## Polar metabolites in Staphylococcus aureus bloodstream isolate BPH2986 after incubation in RPMI 1640

Cells of Staphylococcus aureus BPH2986, isolated from blood culture, were grown overnight in brain heart infusion broth and transferred to RPMI 1640 for a short incubation. After quenching in cold PBS and washing, metabolites were extracted in methanol–water, derivatized and measured by targeted GC–MS/MS. This is the medium baseline for comparison with serum-exposed cells.

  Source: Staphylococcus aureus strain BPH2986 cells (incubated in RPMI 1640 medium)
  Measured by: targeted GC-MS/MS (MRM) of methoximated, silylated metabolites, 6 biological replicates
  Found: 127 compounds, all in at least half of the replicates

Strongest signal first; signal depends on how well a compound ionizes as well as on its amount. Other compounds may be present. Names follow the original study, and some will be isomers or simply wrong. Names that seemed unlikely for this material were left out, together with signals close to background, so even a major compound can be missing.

  Proline
  Aspartic acid
  Glutamic acid
  Ornithine
  Alanine
  4-Hydroxyproline
  Phenylalanine
  Leucine
  Succinic acid
  Valine
  Dimethylglycine
  Cysteine
  Fumaric acid
  beta-Alanine
  Tyrosine
  Lysine
  Palmitic acid
  Lactic acid
  Stearic acid
  Asparagine
  2-Aminobutyric acid
  Nicotinamide
  Glutamine
  Adenosine
  Glycerol 3-phosphate
  Uracil
  2-Hydroxyglutaric acid
  Ribose 5-phosphate
  2-Aminopimelic acid
  Serine
  Glycolic acid
  Isoleucine
  Citric acid
  Guanine
  Urea
  Dihydroxyacetone phosphate
  Mannitol
  Glycine
  Uridine
  N-Acetylornithine
  N-Acetylglutamine
  Benzoic acid
  N-Acetylaspartic acid
  3-Phosphoglyceric acid
  Spermidine
  Histidine
  Taurine
  Caproic acid
  Cystathionine
  Nonanoic acid
  Tryptophan
  Hypotaurine
  Methionine
  Ribose
  Threonine
  Gluconic acid
  Maleic acid
  Putrescine
  Glucose
  Homocysteine
  GABA
  Phenylacetic acid
  Caprylic acid
  Glycerol 2-phosphate
  Phenyllactic acid
  N-Acetylserine
  2-Oxoglutaric acid
  Trehalose
  Pyruvic acid
  Capric acid
  N6-Acetyllysine
  Phosphoenolpyruvic acid
  Oleic acid
  3-Hydroxyisovaleric acid
  Lauric acid
  Tyramine
  Ethanolamine
  Heptadecanoic acid
  Glucaric acid
  Glyceric acid
  Urocanic acid
  N-Acetylmannosamine
  Cystine: seen in 5 of 6
  Mannose 6-phosphate
  Malic acid
  Fructose 1-phosphate
  myo-Inositol
  Homoserine
  Cysteinesulfinic acid
  Nicotinic acid
  2-Phosphoglyceric acid
  Ribitol
  Galactose
  Cytosine
  Guanosine
  Maltose
  Thymine
  Ribulose 5-phosphate
  Phenylpyruvic acid
  Octadecanol
  2-Hydroxybutyric acid
  Arabinose
  3-Hydroxy-3-methylglutaric acid
  Glucose 6-phosphate
  Glucosamine
  Methylsuccinic acid
  Pyridoxamine
  Cysteamine: seen in 5 of 6
  Xylitol
  Acetoacetic acid
  3-Hydroxybutyric acid
  Citrulline
  Arabitol
  1-Hexadecanol: seen in 3 of 6
  Mesaconic acid
  Linoleic acid: seen in 5 of 6
  Mannose: seen in 3 of 6
  Azelaic acid
  4-Hydroxyphenylacetic acid: seen in 5 of 6
  Citramalic acid
  Glutaric acid
  Hypoxanthine
  Adipic acid
  4-Aminobenzoic acid
  Acetylglycine
  Ribonolactone: seen in 5 of 6
  2-Hydroxy-3-methylbutyric acid

Proline, aspartate, glutamate and ornithine lead, with alanine and 4-hydroxyproline next. 4-Hydroxyproline is supplied by RPMI and is not a typical bacterial product. Order reflects detector response as well as amount.